# Cortical metabolite levels across mouse conditional knockouts of Atad3 and of respiratory chain genes

Cerebral cortex was collected from young adult mice with a conditional knockout of one of four mitochondrial genes, each alongside floxed littermate controls. The Atad3 knockout is neuron-specific. Atad3 encodes an inner membrane AAA ATPase implicated in cristae organisation. Ndufs3 is a core subunit of complex I, Uqcrfs1 is the Rieske iron–sulfur subunit of complex III, and Cox10 carries out the first step of heme A synthesis, which complex IV needs.

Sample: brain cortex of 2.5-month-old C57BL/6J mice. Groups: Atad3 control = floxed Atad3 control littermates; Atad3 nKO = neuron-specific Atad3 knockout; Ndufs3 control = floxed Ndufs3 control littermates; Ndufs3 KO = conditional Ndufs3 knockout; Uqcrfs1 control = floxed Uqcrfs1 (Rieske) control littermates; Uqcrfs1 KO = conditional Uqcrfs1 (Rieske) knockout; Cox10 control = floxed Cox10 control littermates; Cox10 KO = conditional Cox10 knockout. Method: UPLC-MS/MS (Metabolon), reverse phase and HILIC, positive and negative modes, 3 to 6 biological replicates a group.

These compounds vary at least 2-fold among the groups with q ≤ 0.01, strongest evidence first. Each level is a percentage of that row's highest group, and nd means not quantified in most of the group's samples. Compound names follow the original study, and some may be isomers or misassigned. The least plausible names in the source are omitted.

| molecule | Atad3 control | Atad3 nKO | Ndufs3 control | Ndufs3 KO | Uqcrfs1 control | Uqcrfs1 KO | Cox10 control | Cox10 KO |
| --- | --- | --- | --- | --- | --- | --- | --- | --- |
| 2-Hydroxyadipic acid | 50 | 83 | 14 | 21 | 29 | 47 | 100 | 100 |
| CMP-N-acetylneuraminic acid | 93 | 100 | 67 | 93 | 85 | 63 | 87 | 26 |
| Ascorbic acid | 25 | 100 | 34 | 24 | 24 | 27 | 22 | 30 |
| DG 34:3 (tentative) | 59 | 100 | 24 | 17 | 34 | 39 | 53 | 15 |
| DG 18:1_18:2 | 70 | 100 | 38 | 39 | 43 | 52 | 57 | 38 |
| Stearoyl ethanolamide | 100 | 72 | 46 | 56 | 42 | 49 | 51 | 49 |
| Hexose diphosphate | 43 | 40 | 29 | 80 | 100 | 72 | 28 | 54 |
| Thymidine | 93 | 100 | 50 | 66 | 48 | 48 | 82 | 90 |
| Trigonelline | 43 | 83 | 81 | 90 | 74 | 86 | 93 | 100 |
| S-Lactoylglutathione | 66 | 47 | 76 | 77 | 100 | 64 | 53 | 57 |

Ascorbic acid and two diacylglycerols peak in the Atad3 knockout cortex, with ascorbic acid far above every other group. 2-Hydroxyadipic acid is highest in both the Cox10 knockout and its floxed controls, so its level follows that mouse line rather than loss of the gene.